== Lipids in human reference plasma (NIST SRM 1950) by negative-mode reversed-phase LC-MS/MS ==

A commercial human plasma reference material, pooled from many donors, was extracted with cold chloroform and methanol containing deuterated internal standards. Repeated preparations of this one pool were profiled by reversed-phase liquid chromatography with collision-induced dissociation tandem mass spectrometry in negative ion mode.

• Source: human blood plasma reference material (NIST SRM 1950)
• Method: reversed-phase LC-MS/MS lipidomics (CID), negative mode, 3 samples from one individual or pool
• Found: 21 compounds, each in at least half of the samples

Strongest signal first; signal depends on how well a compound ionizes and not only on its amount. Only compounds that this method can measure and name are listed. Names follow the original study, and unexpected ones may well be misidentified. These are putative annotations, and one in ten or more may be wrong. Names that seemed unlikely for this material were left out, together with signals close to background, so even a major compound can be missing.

• LPC 16:0
• PC 18:0_18:2
• PC 16:0_20:4
• PC 16:0_20:3
• LPC 18:2
• PC 16:0_22:6
• PE O-18:1_20:4
• PC 16:0_16:1
• SM 18:1;O2/18:0
• PC O-16:0_20:4
• SM 18:2;O2/22:0
• LPC 20:4
• PC 16:0_20:5
• PC O-16:1_20:4
• PE O-18:1_18:2
• PC 16:0_18:3
• PC 14:0_18:2
• LPC 20:3
• FA 14:1
• PI 16:0_16:1
• LPC 14:0

Lysophosphatidylcholine 16:0 and phosphatidylcholines with a 16:0 or 18:0 chain paired with a polyunsaturated chain lead the list, consistent with lipoprotein phospholipids. Sphingomyelins and ether-linked PC and PE are also detected.